== Choline lipids, sphingomyelins and acylcarnitines in human urine at rest (positive-ion LC-MS) ==

Urine was collected from young male wildland firefighters before a 45-minute strenuous hike carrying firefighting gear. Lipids were extracted with chloroform and methanol and analysed by reverse-phase LC-MS/MS in positive-ion mode. Urine carries membrane lipids from shed cells and vesicles, as well as water-soluble lipids such as acylcarnitines that the kidney excretes, and its concentration varies with hydration.

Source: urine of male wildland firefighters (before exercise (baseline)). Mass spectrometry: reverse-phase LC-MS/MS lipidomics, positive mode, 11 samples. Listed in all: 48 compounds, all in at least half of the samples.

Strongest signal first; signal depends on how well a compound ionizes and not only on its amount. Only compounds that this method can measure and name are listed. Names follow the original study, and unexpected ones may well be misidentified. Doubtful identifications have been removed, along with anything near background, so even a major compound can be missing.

  CAR 10:1
  SM 18:1;O2/22:0
  SM 18:1;O2/24:0
  SM 18:1;O2/16:0
  SM 18:2;O2/24:0 or SM 18:1;O2/24:1
  PC 16:0_18:2
  PC 16:0_18:1
  SM 18:1;O2/20:0
  SM 18:1;O2/23:0
  PC 18:0_18:2
  PC 18:0_18:1
  SM 18:1;O2/18:0
  HexCer 18:1;O2/24:1
  PC 16:0_20:4
  PC 18:1_18:2
  PC 16:0_16:0
  PC 18:0_20:4
  PC 18:1_18:1
  CAR 12:0
  PC 16:0_20:3
  TG 16:0_16:0_16:0
  TG 16:0_18:1_18:1 or TG 16:0_18:0_18:2
  TG 16:0_18:1_18:2
  SM 18:2;O2/16:0
  TG 18:1_18:1_18:1 or TG 18:0_18:1_18:2
  TG 16:0_16:0_18:1
  PC 16:0_22:6
  TG 16:0_16:0_18:0
  PC 16:0_18:0
  TG 16:0_16:0_18:2 or TG 16:0_16:1_18:1
  TG 18:1_18:1_18:2
  HexCer 18:1;O2/24:0
  TG 16:0_18:2_18:2 or TG 16:1_18:1_18:2
  LPC 16:0
  TG 18:1_18:2_18:2 or TG 18:1_18:1_18:3
  TG 16:0_18:0_18:1
  Cer 18:1;O2/24:0
  TG 16:0_16:0_16:1
  TG 18:0_18:1_18:1
  CE 18:2
  PC 18:0_22:6
  Cer 18:1;O2/24:1
  TG 16:0_16:1_18:2 or TG 14:0_18:1_18:2
  LPC 18:0
  HexCer 18:1;O2/16:0
  TG 16:0_18:1_20:4
  CAR 16:0
  Sphinganine

The medium-chain acylcarnitine CAR 10:1 gives the strongest signal, consistent with urinary excretion of acylcarnitines. Sphingomyelins with 16:0 to 24:0 chains are prominent, ahead of most phosphatidylcholines, and triglycerides are detected only at low levels.